# Naringenin

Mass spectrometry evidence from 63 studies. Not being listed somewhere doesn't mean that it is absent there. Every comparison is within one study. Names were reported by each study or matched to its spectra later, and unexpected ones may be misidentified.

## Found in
feces (Homo sapiens)	7 studies
cecal contents (Mus musculus)	3 studies
leaf (Camellia sinensis)	2 studies
needle (Cryptomeria fortunei)	2 studies
root (Glycine max)	2 studies
fruit and vegetable juice (Malus domestica with Brassica oleracea with Rubus fruticosus with Citrus aurantiifolia with Zingiber officinale)	2 studies
fruit (Solanum lycopersicum)	2 studies
leaf (Triticum aestivum)	2 studies
wine (Vitis vinifera)	2 studies
bark (Acacia mearnsii)	1 study
cell suspension culture (Arabidopsis thaliana)	1 study
inflorescence (Cannabis sativa)	1 study
leaf (Chimonobambusa quadrangularis)	1 study
pistil (Clematis)	1 study
xylem (Dalbergia odorifera)	1 study
tuber (Dioscorea polystachya)	1 study
leaf (Eremanthus capitatus)	1 study
feces (Felis catus)	1 study
root (Fragaria x ananassa)	1 study
fruit (Fragaria x ananassa)	1 study
leaf (Glycine max)	1 study
seed (Glycine max)	1 study
saliva (Homo sapiens)	1 study
colostrum (Homo sapiens)	1 study
leaf (Kandelia obovata)	1 study
flower bud (Malus domestica)	1 study
leaf (Medicago sativa)	1 study
seed (Medicago truncatula)	1 study
stem (Mentha canadensis)	1 study
blood plasma (Mus musculus)	1 study
grain (Oryza sativa)	1 study
needle (Pinus nigra)	1 study
leaf (Populus deltoides)	1 study
phloem (Populus deltoides)	1 study
root (Prunus mume with Prunus persica)	1 study
root (Prunus mume)	1 study
stem (Prunus mume)	1 study
stem (Prunus mume with Prunus persica)	1 study
callus (Rhododendron bailiense)	1 study
bark (Salix integra)	1 study
bark (Salix × jiangsuensis)	1 study
leaf (Solanum lycopersicum)	1 study
root tip (Solanum lycopersicum)	1 study
seed (Sorghum bicolor)	1 study
root (Sorghum bicolor)	1 study
cane (Vitis vinifera)	1 study
soil (microbial community with Glycine max)	1 study
supragingival dental plaque (microbial community with Homo sapiens)	1 study

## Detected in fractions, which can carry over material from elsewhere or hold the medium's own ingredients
root, root exudate (Prunus persica)	1 study
cultured cells, culture medium (Saccharomyces cerevisiae)	1 study

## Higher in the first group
white vs full red stage, FaCMT3 mutant fruit — fruit of cultivated strawberry (Fragaria x ananassa 'Benihoppe') — 2.4× (n=6)
70 vs 30 days after pollination — exocarp of developing Juglans mandshurica fruit — 4.3× (n=3)
not-from-concentrate orange juice vs sugar-sweetened fruity beverage — commercial orange drinks — 3.3× (n=6, technical repeats)
black rice varieties vs brown rice varieties — mature unmilled grains of Asian rice (Oryza sativa) varieties — quantified only in black rice (n=4)
red rice varieties vs brown rice varieties — mature unmilled grains of Asian rice (Oryza sativa) varieties — quantified only in red rice (n=4)
black rice varieties vs red rice varieties — mature unmilled grains of Asian rice (Oryza sativa) varieties — 1.5× (n=24)
Bradyrhizobium LZ3-2 inoculation vs uninoculated, 60 days in acidic soil — roots of Stylosanthes guianensis grown in acidic soil — 8.3× (n=3)
glutinous cultivar GJH1 vs non-glutinous cultivar BTx623 — developing grains of Sorghum bicolor 32 days after flowering — 4.3× (n=3)

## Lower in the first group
Charles River (hyperparasitemia-susceptible) vs Jackson (resistant) vendor mice — cecal content of 7-week-old female C57BL/6 mice — 4.5× (n=6)
Envigo (hyperparasitemia-susceptible) vs Jackson (resistant) vendor mice — cecal content of 7-week-old female C57BL/6 mice — 5.9× (n=6)
Prunus mume rootstock vs Prunus persica rootstock — root graft interface of Prunus mume 'Longyan' grafted plants — 5.5× (n=6)
colonized by T. virens Δvir4 vs wild-type T. virens — roots of 5-day-old hydroponically grown Zea mays seedlings — 2.8× (n=10)
180 vs 90 days after planting — tubers of 'Tiegun' yam (Dioscorea polystachya) — 2.2× (n=6)